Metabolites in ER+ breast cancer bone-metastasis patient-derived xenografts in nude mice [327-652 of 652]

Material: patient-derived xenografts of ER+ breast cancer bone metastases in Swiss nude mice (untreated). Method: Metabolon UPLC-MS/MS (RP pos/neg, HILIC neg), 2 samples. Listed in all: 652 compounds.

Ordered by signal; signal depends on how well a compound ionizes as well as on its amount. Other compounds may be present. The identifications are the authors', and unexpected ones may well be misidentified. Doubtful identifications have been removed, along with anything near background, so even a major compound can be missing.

compound	seen_in
Bilirubin	2/2
CAR 22:1 (tentative)	2/2
Imidazolelactic acid	2/2
N-Acetylglucosamine or N-Acetylgalactosamine	2/2
Cer 18:2;O2/18:0 (tentative)	2/2
N-Acetylputrescine	2/2
FA 16:2	2/2
gamma-Glu-Thr	2/2
Sphingadienine	2/2
2-Hydroxybehenic acid	2/2
Ribonic acid	2/2
FAD	2/2
Serotonin	2/2
CAR 24:1 (tentative)	2/2
FA 14:2 (tentative)	2/2
Galactonic acid	2/2
LPE P-18:0 (tentative)	2/2
N-Acetyltaurine	2/2
CDP-ethanolamine	2/2
Pyruvic acid	2/2
Hydroxytrimethyllysine (tentative)	2/2
Ribose 1-phosphate	2/2
Indolelactic acid	2/2
Dimethylmalonic acid	2/2
N1,N12-Diacetylspermine	1/2
PC P-16:0/20:4 (tentative)	2/2
Kynurenine	2/2
CAR 24:0 (tentative)	2/2
Adenosine 2'-phosphate	2/2
SM 18:0;O2/14:0 (tentative)	2/2
LacCer 18:1;O2/16:0	2/2
CAR 18:3 (tentative)	2/2
CAR 12:1	2/2
N-Acetylglutamine	2/2
UDP-glucose	2/2
HexCer 18:1;O2/24:1 (tentative)	2/2
PC P-16:0/18:2 (tentative)	1/2
N-Acetylglucosamine 6-phosphate	2/2
Oleoylcholine	2/2
CAR 22:5 (tentative)	2/2
CAR 26:1 (tentative)	2/2
CAR 10:0;OH	2/2
SM 37:1;O2 (tentative)	2/2
PC 18:2_18:3 (tentative)	2/2
Oxalic acid	2/2
gamma-Glu-Met	2/2
HexCer 18:1;O2/24:1;OH (tentative)	2/2
CDP-choline	2/2
MG 16:1 (tentative)	2/2
Glutaric acid	2/2
2-Hydroxybutyric acid or 2-Hydroxyisobutyric acid	2/2
Tiglylcarnitine	2/2
CAR 3:0;DC	2/2
N-Formylmethionine	2/2
Ketoleucine	2/2
DG 16:0_22:6 (tentative)	2/2
Equol sulfate	2/2
N-Methylproline	2/2
CAR 6:0;OH	2/2
Methionine sulfone	2/2
Gluconic acid	2/2
gamma-Glu-His	2/2
CAR 22:4 (tentative)	2/2
N-Acetylaspartylglutamic acid	2/2
DG 18:1_20:4 (tentative)	2/2
epsilon-(gamma-Glutamyl)lysine	2/2
3-Methyl-2-oxobutanoic acid	2/2
1-Deoxysphingosine m18:1	2/2
Catechol sulfate	2/2
Betaine aldehyde	1/2
13-HODE or 9-HODE	2/2
Ribose	2/2
gamma-Glu-Lys	2/2
Cer 18:2;O2/22:0 (tentative)	2/2
CAR 8:0;OH	2/2
Palmitoylethanolamide	2/2
Pyridoxamine	2/2
Lyxonic acid	2/2
HexCer 18:1;O2/18:0	2/2
Cer 40:2;O2 (tentative)	2/2
1-Ribosylimidazoleacetic acid (tentative)	2/2
2,4-Dihydroxybutanoic acid	2/2
PE P-16:0/18:2 (tentative)	2/2
Cytosine	2/2
LPG 18:0	2/2
Nicotinamide riboside	2/2
LPE P-18:1 (tentative)	2/2
Taurocholic acid	2/2
3-Hydroxydodecanoic acid	2/2
2,3-Dihydroxybutyric acid	2/2
gamma-Glu-Ala	2/2
Fructose	2/2
DG 18:0_22:6 (tentative)	2/2
Stearoyl ethanolamide	2/2
UDP-galactose	2/2
4-Hydroxybutyric acid	2/2
LPS 18:2 (tentative)	2/2
5-Hydroxylysine	2/2
N-Acetylarginine	2/2
Palmitoylcholine	2/2
Succinyladenosine	2/2
SM 18:1;O2/18:1 or SM 18:2;O2/18:0	2/2
Glycerophosphoinositol (tentative)	2/2
7-Methylguanine	2/2
Fructoselysine	2/2
Oleoyl ethanolamide	2/2
3-Methyl-2-oxovaleric acid	2/2
4-Hydroxyglutamic acid	2/2
LPG 16:0 (tentative)	2/2
5-Methyltetrahydrofolic acid	2/2
DG 16:0_20:4 (tentative)	2/2
Oxindolylalanine	2/2
FA 12:1	2/2
SM 18:0;O2/22:0 (tentative)	2/2
DG 18:1_18:2	2/2
2-Oxoarginine (tentative)	2/2
3-Hydroxydecanoic acid	2/2
DG 18:0_20:4 (tentative)	2/2
4-Acetamidobutanoic acid	2/2
Phosphoenolpyruvic acid	2/2
CMP-N-acetylneuraminic acid	2/2
Mannitol or Sorbitol	2/2
Adenosine 3',5'-diphosphate	2/2
3'-AMP	2/2
Ile-Hyp (tentative)	2/2
S-Methylcysteine	2/2
MG 20:3	2/2
Phe-Gly	2/2
Indole-3-carboxaldehyde	2/2
DG 18:2_18:2 (tentative)	2/2
3-(3-Amino-3-carboxypropyl)uridine (tentative)	2/2
Linoleoylcholine (tentative)	2/2
gamma-Glu-Ile (tentative)	2/2
Hydroxyasparagine (tentative)	2/2
Cer 18:0;O2/18:0 (tentative)	2/2
beta-Muricholic acid	2/2
Thymine	2/2
Tartronic acid	2/2
N1-Methyl-4-pyridone-3-carboxamide	2/2
Leu-Hyp (tentative)	2/2
UTP	2/2
Pi-Methylimidazoleacetic acid	2/2
N6-Carbamoylthreonyladenosine	2/2
Cholest-4-en-3-one	2/2
HexCer 18:1;O2/22:0 (tentative)	2/2
MG 22:6	2/2
MG 14:0	2/2
Glycerophosphoserine (tentative)	2/2
CAR 22:2 (tentative)	2/2
Val-Gly	2/2
Caproic acid	2/2
N-Acetylhistidine	2/2
dTMP	2/2
2,3-Dihydroxy-2-methylbutanoic acid	2/2
Arabonic acid or Xylonic acid	2/2
N-Stearoyltaurine	2/2
N-Acetylcysteine	2/2
Daidzein	2/2
N4-Acetylcytidine	2/2
5-Methyluridine	2/2
2-Aminoadipic acid	2/2
DG 18:2_20:4 (tentative)	2/2
3-Hydroxyoctanoic acid	2/2
Gly-Leu	2/2
Gly-Val	2/2
Heptanoic acid	2/2
CAR 4:0;DC	2/2
p-Cresol glucuronide (tentative)	1/2
S-(1,2-Dicarboxyethyl)glutathione	2/2
N-Palmitoyltaurine	2/2
CDP	2/2
Dehydroascorbic acid	2/2
N-Acetylmethionine sulfoxide	2/2
2-Methylcitric acid or Homocitric acid	2/2
Cysteinesulfinic acid	2/2
Val-Leu	2/2
Cholesterol sulfate	2/2
LPC 24:0	2/2
Xanthosine	2/2
CAR 10:1	2/2
Formiminoglutamic acid	2/2
Arabitol or Xylitol	2/2
LPS 16:0 (tentative)	2/2
Homocysteine	2/2
Biliverdin	2/2
gamma-Glu-Phe	2/2
2'-O-Methylcytidine	2/2
PC 16:1_18:3 (tentative)	1/2
Daidzein sulfate	2/2
DG 16:0_18:2 (tentative)	2/2
SM 18:2;O2/24:2 (tentative)	2/2
3-Hydroxymyristic acid	2/2
Ophthalmic acid	1/2
Pantetheine 4'-phosphate	2/2
S-Methylcysteine sulfoxide	2/2
CAR 22:3 (tentative)	2/2
N-Oleoyl taurine	2/2
3-Amino-2-piperidone	2/2
PE 16:0_16:0 (tentative)	2/2
Deoxyinosine	2/2
3,4-Dihydroxybutyric acid	2/2
Galactose 1-phosphate	2/2
Pyridoxamine 5'-phosphate	2/2
Picolinic acid	2/2
Leu-Gly	2/2
CAR 26:0 (tentative)	2/2
Sebacic acid	2/2
Linoleoyl ethanolamide	2/2
Tauromuricholic acid	2/2
Orotidine	2/2
NMN	2/2
AICAR	2/2
Glucuronic acid	2/2
Mannonic acid (tentative)	2/2
2-Hydroxydecanoic acid	2/2
N-Acetylasparagine	2/2
N6-Acetyllysine	2/2
N-Acetylglucosamine 1-phosphate	2/2
Mannose	2/2
Guaiacol sulfate	2/2
dAMP	2/2
Homocitrulline	2/2
CAR 9:0	2/2
N-Acetylphenylalanine	2/2
2-Hydroxyadipic acid	2/2
Deoxycholic acid	2/2
Salicylic acid	2/2
Dephospho-CoA	2/2
Cysteic acid	2/2
5-Methylcytidine	2/2
DG 34:3 (tentative)	2/2
cAMP	2/2
SM 32:2;O2 (tentative)	2/2
Carboxyethyl-GABA	2/2
Adenylyl-(3'-5')-uridine	2/2
SM 38:2;O2 (tentative)	1/2
SM 40:3;O2 (tentative)	2/2
Inositol 1-phosphate	2/2
Octadecenedioic acid	2/2
N1-Methyl-2-pyridone-5-carboxamide	2/2
N-Linoleoyltaurine (tentative)	2/2
Genistein sulfate (tentative)	2/2
FA 10:1 (tentative)	2/2
Carbamoylaspartic acid	2/2
Acetyl-CoA	2/2
GDP-fucose	2/2
3-Methoxytyrosine	2/2
Methylguanidine	1/2
1-Methyl-5-imidazolelactic acid	1/2
2-Hydroxyisocaproic acid	2/2
Retinol	2/2
N-Acetylvaline	2/2
3-Hydroxyadipic acid	1/2
4-Hydroxyphenylpyruvic acid	2/2
S-Carboxymethylcysteine	2/2
Erythritol	2/2
FMN	2/2
N2,N2-Dimethylguanosine	2/2
S-Sulfocysteine	2/2
Ala-Leu	2/2
Phe-Ala	2/2
Genistein	2/2
LacCer 18:1;O2/24:1 (tentative)	1/2
Indole-3-propionic acid	2/2
Biopterin	2/2
Leu-Gln (tentative)	2/2
Anandamide	2/2
Stearoylcholine (tentative)	2/2
PI 16:0_16:0 (tentative)	1/2
N-Palmitoylglycine	2/2
gamma-Glu-Trp	2/2
7alpha-Hydroxy-3-oxo-4-cholestenoic acid	2/2
Riboflavin	2/2
2-Hydroxyoctanoic acid	2/2
Deoxyuridine	2/2
Anthranilic acid	2/2
Taurodeoxycholic acid	2/2
3-Hydroxyhexanoylcarnitine	1/2
Tyr-Gly	2/2
S-Methylglutathione	2/2
Lanthionine	1/2
Isovalerylglycine	2/2
LacCer 18:1;O2/18:0 (tentative)	1/2
Azelaic acid	2/2
CTP	2/2
Corticosterone	2/2
2,3-Dihydroxyisovaleric acid	2/2
Cysteinylglycine disulfide (tentative)	1/2
ADP-ribose	2/2
Hexadecanedioic acid	2/2
Adenylyl(3'-5')cytidine	2/2
Phosphocreatine	2/2
Equol glucuronide	2/2
Cholic acid	2/2
2-Hydroxy-3-methylpentanoic acid	2/2
Bilirubin (tentative)	2/2
NADH	2/2
N-Acetylisoleucine	2/2
Ribitol	1/2
gamma-Glu-Cit (tentative)	1/2
Hexanoylglycine	2/2
2'-O-Methyluridine	1/2
Cytidylyluridine (tentative)	2/2
Deoxyguanosine	2/2
1-Methylinosine	2/2
Tetradecanedioic acid	2/2
Kynurenic acid	2/2
Adenylyladenosine (tentative)	2/2
DG 16:0_18:1 (tentative)	1/2
4-Hydroxynonenal glutathione	1/2
Hercynine (tentative)	1/2
DG 18:1_18:1 (tentative)	1/2
N-Acetyltyrosine	2/2
Uridylyl-(3'-5')-uridine	2/2
Ascorbic acid 2-sulfate	1/2
FA 10:1	1/2
2',3'-Cyclic UMP	2/2
4-Ethylphenyl sulfate	1/2
2-Hydroxycaproic acid	2/2
Guanylyl-(3'-5')-uridine	1/2
2-Hydroxydecanedioic acid	2/2
Cytidine 2',3'-cyclic phosphate	2/2
Ethyl beta-D-glucopyranoside	2/2
Ile-Gly	1/2
Indole-3-acetic acid	2/2
Phenylpyruvic acid	1/2